## Leu-Trp

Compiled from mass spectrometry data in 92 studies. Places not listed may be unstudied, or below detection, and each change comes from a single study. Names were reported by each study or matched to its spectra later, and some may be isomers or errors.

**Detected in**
feces (Mus musculus) [18 studies]
feces (Homo sapiens) [10 studies]
cecal contents (Mus musculus) [5 studies]
saliva (Homo sapiens) [3 studies]
liver (Mus musculus) [3 studies]
colon contents (Mus musculus) [3 studies]
cecal contents (Gallus gallus) [2 studies]
intestinal contents (Mus musculus) [2 studies]
intestinal contents (Acrossocheilus fasciatus) [1 study]
cultured cells (Aeromonas veronii) [1 study]
cultured cells (Alexandrium pacificum) [1 study]
feces (Andrias davidianus) [1 study]
larva (Anisakis simplex) [1 study]
abdomen (Apis mellifera) [1 study]
whole plant (Arabidopsis thaliana) [1 study]
leaf (Arabidopsis thaliana) [1 study]
leaf (Arabidopsis thaliana with Pseudomonas syringae) [1 study]
fruiting body (Auricularia heimuer) [1 study]
cultured cells (Bacillus siamensis) [1 study]
jejunum (Bos grunniens) [1 study]
jejunum (Bos grunniens with Escherichia coli) [1 study]
jejunum (Bos grunniens with Escherichia coli with Pediococcus pentosaceus) [1 study]
blood plasma (Capra hircus) [1 study]
root (Cucurbita pepo) [1 study]
hindgut (Cyprinus carpio) [1 study]
hindgut (Cyprinus carpio with Aeromonas hydrophila) [1 study]
intestinal contents (Cyprinus carpio) [1 study]
intestine (Eleutheronema tetradactylum) [1 study]
liver (Homo sapiens) [1 study]
HK-2 cells (Homo sapiens) [1 study]
diabetic foot ulcer (Homo sapiens with Staphylococcus aureus) [1 study]
colon (Homo sapiens) [1 study]
blood serum (Homo sapiens) [1 study]
left atrial appendage (Homo sapiens) [1 study]
tear fluid (Homo sapiens) [1 study]
seminal plasma (Homo sapiens) [1 study]
colorectum (Homo sapiens) [1 study]
feces (Mus musculus with Rhizopus microsporus) [1 study]
blood serum (Mus musculus) [1 study]
hepatocellular carcinoma (Mus musculus) [1 study]
tumor-associated macrophages (Mus musculus) [1 study]
intestinal contents (Mus musculus with Escherichia coli) [1 study]
NIH-3T3 cells (Mus musculus) [1 study]
feces (Ovis aries) [1 study]
gill (Penaeus vannamei) [1 study]
mycelium (Penicillium italicum) [1 study]
colon (Rattus norvegicus) [1 study]
blood serum (Rattus norvegicus) [1 study]
cecal contents (Rattus norvegicus) [1 study]
intestine (Seriola dumerili) [1 study]
intestinal contents (Siniperca chuatsi) [1 study]
fruit (Solanum lycopersicum) [1 study]
blood plasma (Sus scrofa) [1 study]
colon contents (Sus scrofa) [1 study]
jejunum (Sus scrofa) [1 study]
sausage (Sus scrofa) [1 study]
feces (Trachemys scripta elegans) [1 study]
fermented vegetable (microbial community with Brassica napus with Allium chrysanthum) [1 study]

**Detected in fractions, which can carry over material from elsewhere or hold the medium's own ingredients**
cell suspension culture, soluble fraction (Arabidopsis thaliana) [1 study]
cultured cells, culture medium (Enterococcus faecium) [1 study]
cultured cells, culture medium (Saccharomyces cerevisiae) [1 study]
cultured cells, culture medium (Streptomyces sp. HU2014) [1 study]

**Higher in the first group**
high-fat diet vs normal chow, both under normal light/dark cycle — cecal contents of male C57BL/6J mice — 8.4-fold (n=6)
LPS+OVA airway inflammation vs PBS control, females — caecal contents of juvenile BALB/c mice — 1.6-fold (n=5)
high vs low responders to metformin — feces of people taking metformin — 5-fold (n=23)
high-fat diet vs control diet — feces of mice — 2.5-fold (n=3)
fermentation day 5 vs day 0 — Huang Suan fermented vegetable made from young rapeseed pods and Allium chrysanthum — 3.1-fold (n=3)
fermentation day 10 vs day 0 — Huang Suan fermented vegetable made from young rapeseed pods and Allium chrysanthum — 3.5-fold (n=3)
fermentation day 15 vs day 0 — Huang Suan fermented vegetable made from young rapeseed pods and Allium chrysanthum — 2.8-fold (n=3)
fermentation day 20 vs day 0 — Huang Suan fermented vegetable made from young rapeseed pods and Allium chrysanthum — 3-fold (n=3)
storage at 20 °C for 4 days vs day 0 — preservative-free low-temperature pork sausage in natural porcine casing — 9.1-fold (n=6)
storage at 20 °C for 6 days vs day 0 — preservative-free low-temperature pork sausage in natural porcine casing — 24-fold (n=6)
storage at 20 °C for 8 days vs day 0 — preservative-free low-temperature pork sausage in natural porcine casing — 51-fold (n=6)
storage at 20 °C for 10 days vs day 0 — preservative-free low-temperature pork sausage in natural porcine casing — 86-fold (n=6)
storage at 20 °C for 12 days vs day 0 — preservative-free low-temperature pork sausage in natural porcine casing — 94-fold (n=6)

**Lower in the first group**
Hypsizygus marmoreus vs none, both on a high-fat diet — feces of mice — 2.7-fold (n=5)
L4 larvae (from dolphin) vs L3 larvae (from hake) — whole larvae of the parasitic nematode Anisakis simplex — 130-fold (n=4)